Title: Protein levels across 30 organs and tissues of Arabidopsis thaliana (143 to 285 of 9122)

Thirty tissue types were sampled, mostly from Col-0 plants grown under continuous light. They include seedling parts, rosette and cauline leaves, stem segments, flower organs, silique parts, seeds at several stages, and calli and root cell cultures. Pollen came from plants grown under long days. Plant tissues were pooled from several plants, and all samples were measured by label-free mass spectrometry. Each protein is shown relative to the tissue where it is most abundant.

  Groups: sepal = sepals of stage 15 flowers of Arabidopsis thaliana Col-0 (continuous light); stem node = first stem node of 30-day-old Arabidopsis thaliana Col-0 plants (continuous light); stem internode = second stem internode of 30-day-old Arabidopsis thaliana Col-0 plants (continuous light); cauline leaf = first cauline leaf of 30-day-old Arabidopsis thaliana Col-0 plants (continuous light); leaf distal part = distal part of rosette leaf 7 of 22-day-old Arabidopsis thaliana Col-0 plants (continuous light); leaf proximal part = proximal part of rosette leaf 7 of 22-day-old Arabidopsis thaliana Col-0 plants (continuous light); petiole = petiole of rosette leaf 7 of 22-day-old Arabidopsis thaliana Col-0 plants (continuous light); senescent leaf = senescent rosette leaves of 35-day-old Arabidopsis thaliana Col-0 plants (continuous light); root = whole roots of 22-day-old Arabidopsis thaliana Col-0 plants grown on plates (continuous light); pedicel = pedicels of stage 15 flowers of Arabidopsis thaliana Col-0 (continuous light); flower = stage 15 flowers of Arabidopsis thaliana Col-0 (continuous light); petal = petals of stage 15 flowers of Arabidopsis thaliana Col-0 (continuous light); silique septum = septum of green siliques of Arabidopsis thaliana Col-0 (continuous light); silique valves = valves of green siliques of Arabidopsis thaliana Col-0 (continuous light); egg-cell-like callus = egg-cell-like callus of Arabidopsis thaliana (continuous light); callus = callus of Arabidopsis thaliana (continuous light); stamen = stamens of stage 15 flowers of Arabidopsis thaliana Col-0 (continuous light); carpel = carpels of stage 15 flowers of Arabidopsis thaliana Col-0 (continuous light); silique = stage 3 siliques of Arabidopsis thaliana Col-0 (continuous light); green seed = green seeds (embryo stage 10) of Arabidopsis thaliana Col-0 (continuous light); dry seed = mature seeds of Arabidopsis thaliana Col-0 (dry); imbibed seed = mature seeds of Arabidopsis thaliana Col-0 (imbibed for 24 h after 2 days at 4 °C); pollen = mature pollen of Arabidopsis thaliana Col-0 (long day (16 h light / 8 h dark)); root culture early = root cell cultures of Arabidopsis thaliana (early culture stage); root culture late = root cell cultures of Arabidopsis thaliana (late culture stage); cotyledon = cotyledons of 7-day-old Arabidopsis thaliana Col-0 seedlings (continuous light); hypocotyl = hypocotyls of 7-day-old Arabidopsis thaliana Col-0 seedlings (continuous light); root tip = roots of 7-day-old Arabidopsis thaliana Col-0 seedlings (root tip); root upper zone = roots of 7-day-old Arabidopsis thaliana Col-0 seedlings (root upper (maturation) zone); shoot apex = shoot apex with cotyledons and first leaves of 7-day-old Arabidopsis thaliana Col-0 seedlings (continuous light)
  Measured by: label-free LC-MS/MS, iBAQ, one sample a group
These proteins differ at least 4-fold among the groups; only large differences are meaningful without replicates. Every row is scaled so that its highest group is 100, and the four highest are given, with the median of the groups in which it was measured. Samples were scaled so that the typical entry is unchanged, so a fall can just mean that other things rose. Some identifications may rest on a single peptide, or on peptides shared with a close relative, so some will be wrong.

Symbol	Protein name	Levels
ACT7	Actin-7	pollen (100), dry seed (89), imbibed seed (86), stem node (70), median of 30 (42)
PDF1.2C	Defensin-like protein 17	senescent leaf (100), stem node (27), stem internode (9), petiole (4), median of 18 (<1)
At4g16260	Probable glucan endo-1,3-beta-glucosidase At4g16260	senescent leaf (100), root (14), dry seed (11), stem node (8), median of 30 (<1)
LTP3	Non-specific lipid-transfer protein 3	pedicel (100), stem internode (73), stem node (52), silique septum (44), median of 30 (<1)
LTP1	Non-specific lipid-transfer protein 1	pedicel (100), petal (52), silique (35), stem node (30), median of 30 (10)
GRXC2	Glutaredoxin-C2	pollen (100), imbibed seed (53), dry seed (46), silique septum (38), median of 30 (18)
APPB1		pollen (100), stamen (13), flower (3), petal (2), median of 30 (<1)
GLDP1	Glycine dehydrogenase (decarboxylating) 1, mitochondrial	cotyledon (100), leaf proximal part (62), cauline leaf (62), leaf distal part (57), median of 30 (8)
At3g28840	DUF1216 domain-containing protein	pollen (100), stamen (24), flower (5), petal (4), median of 26 (<1)
At5g09550	Guanosine nucleotide diphosphate dissociation inhibitor At5g09550	pollen (100), stamen (26), petal (7), flower (7), median of 30 (3)
H2B	Histone H2B.6	dry seed (100), imbibed seed (60), silique septum (50), green seed (46), median of 30 (20)
PSAF	Photosystem I reaction center subunit III, chloroplastic	cotyledon (100), cauline leaf (89), leaf proximal part (72), leaf distal part (72), median of 30 (10)
At1g04660	Uncharacterized protein	dry seed (100), imbibed seed (50), green seed (24), hypocotyl (<1), median of 23 (<1)
TGG1	Myrosinase 1	cauline leaf (100), leaf distal part (95), leaf proximal part (94), silique valves (85), median of 30 (16)
TIP3-1	Aquaporin TIP3-1	imbibed seed (100), dry seed (76), green seed (20), cotyledon (2), median of 24 (<1)
TUFA	Elongation factor Tu, chloroplastic	cotyledon (100), cauline leaf (81), shoot apex (68), leaf proximal part (61), median of 30 (14)
VSP1	Vegetative storage protein 1	pedicel (100), carpel (78), silique (70), silique valves (67), median of 30 (2)
GSTF9	Glutathione S-transferase F9	petiole (100), silique septum (92), leaf distal part (84), hypocotyl (74), median of 30 (22)
psbH	Photosystem II reaction center protein H	leaf distal part (100), cauline leaf (85), silique septum (77), silique valves (73), median of 25 (41)
At5g01300	PEBP (Phosphatidylethanolamine-binding protein) family protein	imbibed seed (100), dry seed (98), green seed (11), hypocotyl (1), median of 26 (<1)
XTH24	Xyloglucan endotransglucosylase/hydrolase protein 24	silique valves (100), silique septum (44), stem node (38), stem internode (37), median of 30 (4)
LHCB6		cauline leaf (100), cotyledon (72), leaf distal part (72), leaf proximal part (66), median of 30 (10)
LHCB4.2	Chlorophyll a-b binding protein CP29.2, chloroplastic	cotyledon (100), cauline leaf (98), leaf proximal part (66), leaf distal part (60), median of 30 (9)
NIT2	Nitrilase 2	silique valves (100), silique septum (49), imbibed seed (21), callus (16), median of 30 (1)
PDIL1-1	Protein disulfide isomerase-like 1-1	pollen (100), dry seed (85), imbibed seed (84), green seed (59), median of 30 (11)
PME17	Probable pectinesterase/pectinesterase inhibitor 17	silique septum (100), silique valves (44), senescent leaf (5), stem internode (3), median of 30 (<1)
At5g07520	Pollen coat oleosin-glycine rich protein	pollen (100), stamen (19), flower (4), petal (2), median of 19 (<1)
DHAR1	Glutathione S-transferase DHAR1, mitochondrial	senescent leaf (100), stem node (73), dry seed (69), root (61), median of 30 (30)
GER3	Germin-like protein subfamily 3 member 3	senescent leaf (100), leaf proximal part (76), cauline leaf (73), silique valves (56), median of 26 (17)
At5g19580	Uncharacterized protein	pollen (100), stamen (23), flower (5), petal (3), median of 30 (<1)
ACT1		pollen (100), stamen (20), petal (9), flower (7), median of 30 (3)
At1g53240	Malate dehydrogenase 1, mitochondrial	pollen (100), dry seed (92), silique septum (88), senescent leaf (84), median of 30 (50)
RPL5A	Large ribosomal subunit protein uL18z	pollen (100), dry seed (77), imbibed seed (62), green seed (49), median of 30 (34)
LFNR1	Ferredoxin--NADP reductase, leaf isozyme 1, chloroplastic	cotyledon (100), cauline leaf (74), leaf proximal part (73), leaf distal part (71), median of 30 (8)
HTR2	Histone H3.1	dry seed (100), imbibed seed (53), silique septum (43), green seed (38), median of 30 (18)
RPL6B	Large ribosomal subunit protein eL6y	pollen (100), dry seed (53), green seed (46), root upper zone (44), median of 30 (33)
ESM1	GDSL esterase/lipase ESM1	cauline leaf (100), leaf distal part (94), senescent leaf (93), leaf proximal part (87), median of 30 (<1)
LEC	Lectin-like protein LEC	senescent leaf (100), hypocotyl (15), petiole (9), dry seed (7), median of 30 (<1)
At3g55800	Sedoheptulose-1,7-bisphosphatase, chloroplastic	cotyledon (100), leaf proximal part (74), leaf distal part (69), cauline leaf (66), median of 30 (7)
PED1	3-ketoacyl-CoA thiolase 2, peroxisomal	pollen (100), imbibed seed (66), dry seed (61), silique septum (47), median of 30 (13)
BBM	AP2-like ethylene-responsive transcription factor BBM	dry seed (100), imbibed seed (18), green seed (12), callus (<1), median of 25 (<1)
RPS20A	Small ribosomal subunit protein uS10z/uS10x	pollen (100), leaf distal part (75), cotyledon (69), shoot apex (65), median of 30 (40)
CAT3	Catalase-3	senescent leaf (100), stem node (99), stem internode (89), petiole (83), median of 30 (17)
RPL18C	Large ribosomal subunit protein eL18x	pollen (100), dry seed (62), root upper zone (58), imbibed seed (49), median of 30 (31)
LHCB3	Chlorophyll a-b binding protein 3, chloroplastic	cotyledon (100), cauline leaf (93), leaf proximal part (62), shoot apex (54), median of 30 (6)
RPL7AB	Large ribosomal subunit protein eL8y	pollen (100), green seed (45), pedicel (42), dry seed (37), median of 30 (23)
RPL26A	Large ribosomal subunit protein uL24z	pollen (100), dry seed (57), imbibed seed (54), green seed (50), median of 30 (31)
CPN60A1	Chaperonin 60 subunit alpha 1, chloroplastic	cotyledon (100), shoot apex (66), leaf distal part (65), leaf proximal part (61), median of 30 (13)
At2g25890	Oleosin	dry seed (100), imbibed seed (47), pollen (30), green seed (4), median of 23 (<1)
CYS6	Cysteine proteinase inhibitor 6	dry seed (100), imbibed seed (24), callus (7), green seed (6), median of 30 (3)
ENO2	Bifunctional enolase 2/transcriptional activator	pollen (100), dry seed (80), cotyledon (79), root upper zone (75), median of 30 (48)
At4g10260	Probable fructokinase-5	pollen (100), stamen (20), flower (5), petal (3), median of 30 (<1)
sks12		pollen (100), stamen (20), flower (5), petal (3), median of 29 (<1)
At1g54860	(thale cress) hypothetical protein	dry seed (100), imbibed seed (69), green seed (24), hypocotyl (11), median of 23 (<1)
atpF	ATP synthase subunit b, chloroplastic	cotyledon (100), cauline leaf (85), leaf distal part (70), shoot apex (67), median of 30 (6)
FSD1	Superoxide dismutase [Fe] 1, chloroplastic	cotyledon (100), cauline leaf (55), shoot apex (49), senescent leaf (44), median of 30 (16)
VGDH2	Probable pectinesterase/pectinesterase inhibitor VGDH2	pollen (100), stamen (19), flower (4), petal (3), median of 30 (<1)
PSAL	Photosystem I reaction center subunit XI, chloroplastic	cotyledon (100), cauline leaf (97), leaf proximal part (62), leaf distal part (58), median of 30 (11)
AHA6	ATPase 6, plasma membrane-type	pollen (100), stamen (23), flower (5), petal (5), median of 30 (<1)
CAT2	Catalase-2	cotyledon (100), leaf proximal part (96), cauline leaf (73), leaf distal part (72), median of 30 (26)
PSBS	Photosystem II 22 kDa protein, chloroplastic	cotyledon (100), cauline leaf (85), silique valves (74), leaf distal part (57), median of 29 (20)
LOX2	Lipoxygenase 2, chloroplastic	silique valves (100), sepal (99), cauline leaf (98), leaf distal part (75), median of 30 (7)
SHM4	Serine hydroxymethyltransferase 4	pollen (100), stem internode (53), stem node (50), silique septum (38), median of 30 (23)
CYP20-3	Peptidyl-prolyl cis-trans isomerase CYP20-3, chloroplastic	cauline leaf (100), cotyledon (93), leaf proximal part (87), leaf distal part (82), median of 30 (12)
CRT2	Calreticulin-2	pollen (100), green seed (26), stamen (23), root tip (19), median of 30 (12)
RPL14B	Large ribosomal subunit protein eL14y	pollen (100), shoot apex (77), dry seed (62), root tip (60), median of 30 (44)
At3g53040	Late embryogenesis abundant protein At3g53040	dry seed (100), imbibed seed (82), hypocotyl (<1), green seed (<1), median of 28 (<1)
GLN1-3	Glutamine synthetase cytosolic isozyme 1-3	pollen (100), root culture late (56), root culture early (41), stamen (32), median of 30 (18)
RPL8C	Large ribosomal subunit protein uL2x	pollen (100), root upper zone (65), leaf proximal part (64), cotyledon (54), median of 30 (36)
TRX3	Thioredoxin H3	imbibed seed (100), dry seed (80), stem node (57), petiole (53), median of 30 (27)
CFBP1	Fructose-1,6-bisphosphatase 1, chloroplastic	cotyledon (100), cauline leaf (64), leaf distal part (62), leaf proximal part (56), median of 30 (6)
HSP70-5	Heat shock 70 kDa protein 5	dry seed (100), imbibed seed (94), stem node (<1), petal (<1), median of 30 (<1)
XYLA	Xylose isomerase	pollen (100), dry seed (35), stamen (20), imbibed seed (16), median of 30 (5)
At5g38160	(thale cress) hypothetical protein	green seed (100), dry seed (46), silique septum (20), silique valves (15), median of 15 (<1)
At5g07030	Peptidase A1 domain-containing protein	dry seed (100), imbibed seed (93), silique septum (53), pedicel (45), median of 30 (14)
UNE15		pollen (100), stamen (16), flower (5), petal (3), median of 23 (<1)
NSP2	Thiohydroximate-O-sulfate sulfur/sulfate-lyase (nitrile-forming) NSP2	dry seed (100), imbibed seed (79), root (9), root upper zone (9), median of 30 (<1)
BAS1	2-Cys peroxiredoxin BAS1, chloroplastic	cotyledon (100), cauline leaf (93), leaf distal part (80), leaf proximal part (76), median of 30 (19)
VDAC3	Mitochondrial outer membrane protein porin 3	imbibed seed (100), pollen (86), dry seed (81), root culture late (51), median of 30 (28)
ECP31	Late embryogenesis abundant protein 32	dry seed (100), imbibed seed (83), green seed (<1), stem node (<1), median of 17 (<1)
RPS13B	Small ribosomal subunit protein uS15y	pollen (100), pedicel (61), root culture early (61), dry seed (54), median of 30 (39)
At3g28810	DUF1216 domain-containing protein	pollen (100), stamen (19), flower (4), petal (3), median of 27 (<1)
At2g07698	ATP synthase subunit alpha, mitochondrial	pollen (100), leaf distal part (61), leaf proximal part (59), cotyledon (59), median of 30 (36)
CICDH	Cytosolic isocitrate dehydrogenase [NADP]	pollen (100), cotyledon (84), root (69), root upper zone (65), median of 30 (41)
LEA29	Late embryogenesis abundant protein 29	dry seed (100), imbibed seed (92), green seed (4), sepal (<1), median of 27 (<1)
petD	Cytochrome b6-f complex subunit 4	cotyledon (100), cauline leaf (93), shoot apex (53), leaf distal part (51), median of 27 (9)
At5g48480	Uncharacterized protein At5g48480	egg-cell-like callus (100), carpel (21), flower (18), silique (15), median of 30 (3)
SSL12	Protein STRICTOSIDINE SYNTHASE-LIKE 12	silique valves (100), silique septum (79), stamen (21), senescent leaf (16), median of 30 (5)
PPA2	Soluble inorganic pyrophosphatase 2	pollen (100), stamen (34), sepal (22), silique septum (14), median of 30 (6)
petC	Cytochrome b6-f complex iron-sulfur subunit, chloroplastic	cotyledon (100), cauline leaf (81), leaf proximal part (64), shoot apex (53), median of 30 (10)
ADH1	Alcohol dehydrogenase class-P	callus (100), imbibed seed (57), dry seed (56), root culture late (36), median of 30 (1)
VDAC1	Mitochondrial outer membrane protein porin 1	dry seed (100), imbibed seed (99), senescent leaf (97), pollen (82), median of 30 (36)
TCTP1	Translationally-controlled tumor protein 1	cotyledon (100), pollen (84), leaf distal part (67), shoot apex (66), median of 30 (38)
THI1	Thiamine thiazole synthase, chloroplastic	cotyledon (100), shoot apex (58), leaf distal part (52), hypocotyl (44), median of 30 (9)
At2g18540	Vicilin-like seed storage protein At2g18540	dry seed (100), imbibed seed (91), green seed (18), root (<1), median of 29 (<1)
At5g02160	(thale cress) hypothetical protein	cauline leaf (100), leaf proximal part (85), cotyledon (64), leaf distal part (60), median of 29 (6)
LEA7	Late embryogenesis abundant protein 7	dry seed (100), imbibed seed (83), green seed (3), root (<1), median of 27 (<1)
GDH3	Glycine cleavage system H protein 3, mitochondrial	cotyledon (100), leaf distal part (65), leaf proximal part (62), senescent leaf (56), median of 30 (7)
FLR1	Leucine-rich repeat protein FLOR 1	silique septum (100), stamen (89), carpel (75), flower (65), median of 30 (6)
PME5	Pectinesterase 5	pollen (100), stamen (20), flower (5), petal (3), median of 30 (<1)
ATPC1	ATP synthase gamma chain 1, chloroplastic	cotyledon (100), leaf proximal part (82), leaf distal part (80), cauline leaf (59), median of 30 (4)
RPS9B	Small ribosomal subunit protein uS4z	pollen (100), pedicel (45), leaf distal part (41), imbibed seed (40), median of 30 (27)
RPS6B	Small ribosomal subunit protein eS6y	pollen (100), shoot apex (57), leaf proximal part (56), green seed (54), median of 30 (32)
CP31A	31 kDa ribonucleoprotein, chloroplastic	cotyledon (100), leaf distal part (62), leaf proximal part (61), cauline leaf (56), median of 30 (10)
AT5G15140		pollen (100), stamen (21), flower (5), petal (3), median of 29 (<1)
OMT1	Flavone 3'-O-methyltransferase 1	stem internode (100), stem node (90), cotyledon (58), silique septum (46), median of 30 (18)
FBA8	Fructose-bisphosphate aldolase 8, cytosolic	pollen (100), root (97), root upper zone (89), dry seed (72), median of 30 (39)
CAS	Calcium sensing receptor, chloroplastic	cotyledon (100), cauline leaf (68), leaf proximal part (55), leaf distal part (55), median of 30 (6)
At1g75280	Isoflavone reductase homolog P3	stem node (100), stem internode (87), silique septum (78), silique valves (65), median of 30 (6)
GSTU20	Glutathione S-transferase U20	silique septum (100), petiole (69), stem node (58), hypocotyl (55), median of 30 (14)
ACA3	Alpha carbonic anhydrase 3	pollen (100), stamen (16), flower (3), petal (3), median of 29 (<1)
AGT1	Serine--glyoxylate aminotransferase	leaf proximal part (100), cotyledon (99), cauline leaf (78), leaf distal part (64), median of 30 (5)
CPN60B1	Chaperonin 60 subunit beta 1, chloroplastic	cotyledon (100), shoot apex (80), leaf distal part (73), leaf proximal part (53), median of 30 (14)
CYP19-1	Peptidyl-prolyl cis-trans isomerase CYP19-1	cauline leaf (100), silique valves (91), senescent leaf (79), stem node (77), median of 30 (44)
MLP423	MLP-like protein 423	petal (100), stamen (80), sepal (72), silique (57), median of 30 (8)
PRXIIE	Peroxiredoxin-2E, chloroplastic	dry seed (100), imbibed seed (77), cotyledon (55), cauline leaf (51), median of 30 (19)
RPS26B	Small ribosomal subunit protein eS26z	pollen (100), carpel (40), silique septum (37), pedicel (33), median of 30 (19)
RPS5A	Small ribosomal subunit protein uS7z	pollen (100), egg-cell-like callus (44), leaf proximal part (43), imbibed seed (36), median of 30 (22)
SPH15	S-protein homolog 15	pollen (100), stamen (32), flower (5), petal (3), median of 27 (<1)
PSAE1	Photosystem I reaction center subunit IV A, chloroplastic	cotyledon (100), leaf distal part (66), leaf proximal part (58), cauline leaf (48), median of 29 (8)
UGD2	UDP-glucose 6-dehydrogenase 2	pollen (100), stem internode (35), stamen (34), stem node (23), median of 30 (10)
At3g01250	At3g01250	pollen (100), stamen (5), dry seed (3), flower (1), median of 23 (<1)
FDH1	Formate dehydrogenase, chloroplastic/mitochondrial	senescent leaf (100), dry seed (68), cauline leaf (49), imbibed seed (46), median of 30 (11)
RPS28A	Small ribosomal subunit protein eS28z/eS28y	dry seed (100), root (75), root culture early (62), callus (58), median of 30 (32)
RALFL17	Protein RALF-like 17	pollen (100), stamen (7), flower (2), petal (<1), median of 15 (<1)
TIM	Triosephosphate isomerase, chloroplastic	cotyledon (100), cauline leaf (81), leaf distal part (69), leaf proximal part (66), median of 30 (18)
RPL7B	Large ribosomal subunit protein uL30y	pollen (100), dry seed (56), imbibed seed (50), green seed (36), median of 30 (19)
RPS24B	Small ribosomal subunit protein eS24y	pollen (100), leaf proximal part (73), imbibed seed (58), carpel (55), median of 30 (37)
At1g07645	DSI-1VOC	dry seed (100), imbibed seed (92), pollen (16), stamen (4), median of 28 (<1)
RPP2E	Large ribosomal subunit protein P2v	pollen (100), stamen (12), flower (3), sepal (2), median of 30 (<1)
PDIL2-1	Protein disulfide-isomerase like 2-1	pollen (100), dry seed (53), imbibed seed (40), green seed (34), median of 30 (13)
HPR	Glycerate dehydrogenase HPR, peroxisomal	cotyledon (100), leaf distal part (66), leaf proximal part (66), cauline leaf (64), median of 30 (5)
At3g15280	(thale cress) hypothetical protein	imbibed seed (100), dry seed (91), pollen (38), stamen (6), median of 27 (<1)
At2g19000	At2g19000	pollen (100), stamen (13), flower (3), petal (2), median of 11 (<1)
MDH1	Malate dehydrogenase 1, cytoplasmic	senescent leaf (100), leaf proximal part (100), root upper zone (96), root (92), median of 30 (63)
At3g20820	Leucine-rich repeat-containing N-terminal plant-type domain-containing protein	petal (100), stamen (57), hypocotyl (42), pedicel (37), median of 30 (16)
CPN20	20 kDa chaperonin, chloroplastic	cotyledon (100), leaf proximal part (75), shoot apex (71), leaf distal part (71), median of 30 (25)
CLPC1	Chaperone protein ClpC1, chloroplastic	cotyledon (100), cauline leaf (79), shoot apex (77), leaf distal part (72), median of 30 (21)
At3g07830	PGA3	pollen (100), stamen (15), flower (3), petal (2), median of 28 (<1)
CWINV2	Beta-fructofuranosidase, insoluble isoenzyme CWINV2	pollen (100), stamen (21), flower (4), petal (3), median of 30 (<1)
At4g23680	Bet v I/Major latex protein domain-containing protein	sepal (100), hypocotyl (56), cotyledon (26), petal (25), median of 30 (<1)
RD21A	Cysteine proteinase RD21A	silique valves (100), silique septum (79), senescent leaf (71), sepal (60), median of 30 (24)
PGLP1A		cotyledon (100), cauline leaf (96), leaf proximal part (78), leaf distal part (76), median of 30 (8)